**Polar metabolites of unstimulated mouse bone marrow-derived macrophages (HILIC LC-MS, negative mode)**

Bone marrow cells from male C57BL/6 mice were differentiated into macrophages with L929-conditioned medium, which supplies the growth factor M-CSF. The cells were left unstimulated and extracted with cold chloroform/methanol/water. The extracts were profiled by hydrophilic interaction chromatography and Orbitrap mass spectrometry in negative ion mode, which favours organic acids, sugar phosphates and nucleotides.

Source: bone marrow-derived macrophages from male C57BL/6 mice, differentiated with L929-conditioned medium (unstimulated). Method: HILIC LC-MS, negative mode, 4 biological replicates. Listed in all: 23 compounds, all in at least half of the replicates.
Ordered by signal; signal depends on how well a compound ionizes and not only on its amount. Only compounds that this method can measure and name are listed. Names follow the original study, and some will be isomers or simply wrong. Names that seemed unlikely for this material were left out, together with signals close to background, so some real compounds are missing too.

Taurine; Citric acid; Lactic acid; Aspartic acid; Itaconic acid; Succinic acid; cis-Aconitic acid; 2-Oxoglutaric acid; Glycerol 3-phosphate; 2-Hydroxyglutaric acid.
Pantothenic acid; ATP; UDP-N-acetylglucosamine; Phosphoenolpyruvic acid; UDP-glucose; Uridine; Pseudouridine; 3-Phosphoglyceric acid; UTP; Glucosamine 6-phosphate.
UDP-glucuronic acid; CTP; UDP: detected in 2 of 4.

Taurine, citrate and lactate are the strongest signals, followed by aspartate and several TCA-cycle acids. Itaconate, the immunometabolite made by aconitate decarboxylase (IRG1), is already detectable in these resting cells.